## 2-(4-Hydroxyphenyl)propionic acid

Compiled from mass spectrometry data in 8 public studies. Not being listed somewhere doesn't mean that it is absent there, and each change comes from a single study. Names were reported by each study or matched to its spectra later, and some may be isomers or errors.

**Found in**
  blood serum (Mus musculus) — 4 studies
  feces (Felis catus) — 1 study
  cecal contents (Mus musculus) — 1 study
  fetal serum (Mus musculus) — 1 study
  cecal content (Rattus norvegicus) — 1 study

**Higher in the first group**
  Charles River (hyperparasitemia-susceptible) vs Jackson (resistant) vendor mice, in blood serum of 7-week-old female C57BL/6 mice: 3× (n=6)
  Envigo (hyperparasitemia-susceptible) vs Jackson (resistant) vendor mice, in blood serum of 7-week-old female C57BL/6 mice: 1.8× (n=6)
  Charles River (hyperparasitemia-susceptible) vs Jackson (resistant) vendor mice, in cecal content of 7-week-old female C57BL/6 mice: 3.7× (n=6)
  Envigo (hyperparasitemia-susceptible) vs Jackson (resistant) vendor mice, in cecal content of 7-week-old female C57BL/6 mice: 2.6× (n=6)
  ultra-processed diet vs unprocessed diet (2 weeks each, crossover), in urine (spot and 24-h) of adults in an inpatient feeding trial: quantified only in ultra-processed diet (n=20)

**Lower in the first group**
  calorie restriction (fasted overnight) vs ad libitum feeding (not fasted), in blood serum of 87-week-old female C57BL/6J mice: 5.1× (n=8)
  calorie restriction in two meals (fasted overnight) vs ad libitum feeding (not fasted), in blood serum of 87-week-old female C57BL/6J mice: 4.4× (n=8)
  8 h time-restricted feeding (fasted overnight) vs ad libitum feeding (not fasted), in blood serum of 87-week-old female C57BL/6J mice: 1.7× (n=7)